DGDG 16:0_18:3

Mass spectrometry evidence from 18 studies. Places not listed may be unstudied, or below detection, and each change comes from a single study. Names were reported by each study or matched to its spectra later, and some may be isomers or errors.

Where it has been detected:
  root (Arabidopsis thaliana); 2 studies
  shoot (Arabidopsis thaliana); 2 studies
  grain (Oryza sativa); 2 studies
  leaf (Amaranthus caudatus); 1 study
  leaf (Amaranthus cruentus); 1 study
  leaf (Amaranthus hypochondriacus); 1 study
  leaf (Arabidopsis thaliana); 1 study
  leaf (Arabidopsis thaliana with Pseudomonas syringae); 1 study
  leaf (Arachis hypogaea); 1 study
  taproot (Beta vulgaris); 1 study
  cultured cells (Euglena gracilis); 1 study
  feces (Homo sapiens); 1 study
  shoot (Lavandula angustifolia); 1 study
  flower bud (Malus domestica); 1 study
  phloem (Populus tremula); 1 study
  cambium (Populus tremula); 1 study
  expanding xylem (Populus tremula); 1 study
  mature xylem (Populus tremula); 1 study
  flower (Salix songarica); 1 study
  leaf (Salix songarica); 1 study
  shoot (Secale cereale); 1 study
  leaf (Vitis vinifera); 1 study
  berry (Vitis vinifera); 1 study

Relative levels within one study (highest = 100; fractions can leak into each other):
  Populus tremula: mature xylem 100, expanding xylem 93, cambium 25, phloem 22

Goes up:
  Euglena gracilis cultured cells | 80 µmol/L gadolinium (8 days) vs normal medium | 2.5× (n=3)
  feces of female C57BL/6J mice | antibiotic treatment vs untreated | quantified only in antibiotics (n=8)
  dehusked grain of Hassawi red rice (Oryza sativa) | hd4 mutant vs wild type | 2× (n=3)
  shoots of 14-day-old Arabidopsis thaliana seedlings grown in vitro | tunicamycin (100 ng/ml) vs DMSO, ire1a ire1b double mutant | 1.5× (n=6)
  taproots of greenhouse-grown sugarbeet (Beta vulgaris) plants | storage at 12 °C vs 5 °C, both for 120 d | 3.4× (n=6)

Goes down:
  shoots of 14-day-old Arabidopsis thaliana seedlings grown in vitro | ire1a ire1b double mutant vs wild type, both on 100 ng/ml tunicamycin | 1.5× (n=6)
  taproots of greenhouse-grown sugarbeet (Beta vulgaris) plants | 120 d storage at 5 °C vs at harvest | 3.1× (n=6)